Plasma metabolites of Beagle puppies at six weeks after early-life antibiotic exposure versus untreated puppies

Beagle puppies were given antibiotics early in life, and their blood plasma was sampled at six weeks of age, five days after treatment ended. It was compared with plasma from puppies of the same age that received no antibiotics. Small molecules were surveyed by untargeted reversed-phase liquid chromatography–mass spectrometry in negative ionization mode. The study is part of wider work on how the gut microbiota shapes host metabolism and vaccine responses in young dogs.

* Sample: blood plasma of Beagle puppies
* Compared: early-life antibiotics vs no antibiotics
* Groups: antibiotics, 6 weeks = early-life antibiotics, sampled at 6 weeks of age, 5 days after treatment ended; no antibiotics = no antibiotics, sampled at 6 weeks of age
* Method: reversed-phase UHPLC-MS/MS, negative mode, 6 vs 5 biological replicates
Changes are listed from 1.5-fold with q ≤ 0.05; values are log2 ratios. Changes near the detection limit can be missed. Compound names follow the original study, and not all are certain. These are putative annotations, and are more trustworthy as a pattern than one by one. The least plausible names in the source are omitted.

Of 70 compounds compared, none was higher and 1 lower in “antibiotics, 6 weeks” than in “no antibiotics”.

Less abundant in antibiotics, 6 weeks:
name	log2_fold_change	same_direction_in
Indoxyl sulfate	-2.1	6/6

Indoxyl sulfate is lower in the antibiotic-exposed puppies. It is a host conjugate of indole, which gut bacteria make from dietary tryptophan, so its plasma level reflects gut microbial activity.